## PI 18:1_18:1

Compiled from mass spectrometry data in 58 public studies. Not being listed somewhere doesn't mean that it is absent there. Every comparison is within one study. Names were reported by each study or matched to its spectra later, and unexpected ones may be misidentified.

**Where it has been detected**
blood plasma (Homo sapiens)  3 studies
cultured cells (Candida albicans)  2 studies
blood serum (Homo sapiens)  2 studies
grain (Oryza sativa)  2 studies
seed (Amaranthus caudatus)  1 study
seed (Amaranthus cruentus)  1 study
seed (Amaranthus hypochondriacus)  1 study
embryo (Anopheles gambiae)  1 study
seed (Camellia weiningensis)  1 study
CHO-K1 cells (Cricetulus griseus)  1 study
whole adult (Drosophila melanogaster)  1 study
epidermis (Epinephelus fuscoguttatus x Epinephelus lanceolatus)  1 study
HONE-1 cells (Homo sapiens)  1 study
HCCLM3 cells (Homo sapiens)  1 study
HEK293T cells (Homo sapiens)  1 study
HCT116 cells (Homo sapiens)  1 study
HK-2 cells (Homo sapiens)  1 study
A549 cells (Homo sapiens)  1 study
LIM1215 cells (Homo sapiens)  1 study
NCI-H460 cells (Homo sapiens)  1 study
HEC-1-B cells (Homo sapiens)  1 study
N/TERT-1 cells (Homo sapiens)  1 study
cortical organoids (Homo sapiens)  1 study
Ramos cells (Homo sapiens)  1 study
saliva (Homo sapiens)  1 study
urine (Homo sapiens)  1 study
PC-3M cells (Homo sapiens)  1 study
patient-derived xenograft tumor (Homo sapiens with Mus musculus)  1 study
breast tumor (Homo sapiens)  1 study
MCF-7 cells (Homo sapiens)  1 study
MDA-MB-231 cells (Homo sapiens)  1 study
HepG2 cells (Homo sapiens)  1 study
OVCAR-8 cells (Homo sapiens)  1 study
786-O cells (Homo sapiens)  1 study
Panc 10.05 cells (Homo sapiens)  1 study
breast cancer cell lines (Homo sapiens)  1 study
ISE6 cells (Ixodes scapularis)  1 study
ISE6 cells (Ixodes scapularis with Anaplasma phagocytophilum)  1 study
ISE6 cells (Ixodes scapularis with Borrelia burgdorferi)  1 study
ISE6 cells (Ixodes scapularis with Rickettsia buchneri)  1 study
cultured cells (Komagataella phaffii)  1 study
gastrocnemius muscle (Mus musculus)  1 study
EO771 cells (Mus musculus)  1 study
cancer-associated adipocytes (Mus musculus)  1 study
group 2 innate lymphoid cells (Mus musculus)  1 study
BV-2 cells (Mus musculus)  1 study
skin wound (Mus musculus)  1 study
skin (Mus musculus)  1 study
colon (Mus musculus)  1 study
C2C12 cells (Mus musculus)  1 study
milk (Mus musculus)  1 study
embryonic stem cells (Mus musculus)  1 study
heart (Mus musculus)  1 study
embryonic fibroblasts (Mus musculus)  1 study
liver (Mus musculus)  1 study
bone marrow-derived megakaryocytes (Mus musculus)  1 study
macrophages (Mus musculus)  1 study
skeletal muscle satellite cells (Ovis aries)  1 study
cultured cells (Saccharomyces cerevisiae)  1 study
liver (Sus scrofa)  1 study
larva (Thitarodes xiaojinensis)  1 study
larva (Thitarodes xiaojinensis with Ophiocordyceps sinensis)  1 study
blubber (Tursiops truncatus)  1 study
cultured cells (Yarrowia lipolytica)  1 study

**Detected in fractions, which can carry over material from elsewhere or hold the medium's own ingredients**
flight muscle, mitochondria (Drosophila melanogaster)  1 study
Huh7 cells, Golgi apparatus (Homo sapiens)  1 study

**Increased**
day 3 vs day 1 of megakaryocyte differentiation [megakaryocytes differentiated in culture with thrombopoietin from bone marrow cells of C57BL/6J mice]: 5.5-fold (n=3)
day 7 vs day 1 of megakaryocyte differentiation [megakaryocytes differentiated in culture with thrombopoietin from bone marrow cells of C57BL/6J mice]: 4.4-fold (n=3)
36-38 h vs 4-6 h after laying, dsGFP control embryos [embryos laid by blood-fed Anopheles gambiae females]: 24-fold (n=3)
red rice varieties vs brown rice varieties [mature unmilled grains of Asian rice (Oryza sativa) varieties]: 1.7-fold (n=4)
Rhein hydrogel vs vehicle [biofilm-infected diabetic skin wound tissue of C57BL/6J mice]: 2.5-fold (n=3)

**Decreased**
palmitoleic acid (5 µM, 2 days) vs DMSO [mouse EO771 breast cancer cells]: 1.8-fold (n=3)
BCR knockout vs wild type, untreated [human Ramos Burkitt lymphoma cells]: 2.4-fold (n=4)
oligomycin (1 µM overnight) vs untreated, BCR knockout [human Ramos Burkitt lymphoma cells]: 1.9-fold (n=4)
insulin adipogenic induction vs uninduced [cultured skeletal muscle satellite cells isolated from longissimus dorsi of 1-day-old Hu sheep]: 1.8-fold (n=6)